== Medicagenic acid + O-HexA, O-Pen-dHex-Pen ==

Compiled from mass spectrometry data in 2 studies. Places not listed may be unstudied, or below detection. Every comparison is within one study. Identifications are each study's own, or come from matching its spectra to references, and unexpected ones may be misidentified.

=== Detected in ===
root (Medicago sativa)  1 study
leaf (Medicago sativa)  1 study

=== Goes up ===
October (5 °C soil, cold acclimation) vs September (20 °C soil), cv. Blue Moon [roots of field-grown Medicago sativa (alfalfa) on saline-alkali soil]: 4.9× (n=4)
cv. Zhaodong vs cv. Blue Moon, September (20 °C soil) [roots of field-grown Medicago sativa (alfalfa) on saline-alkali soil]: 3.2× (n=4)

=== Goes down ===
cv. Zhaodong vs cv. Blue Moon, October (5 °C soil) [roots of field-grown Medicago sativa (alfalfa) on saline-alkali soil]: 2.1× (n=4)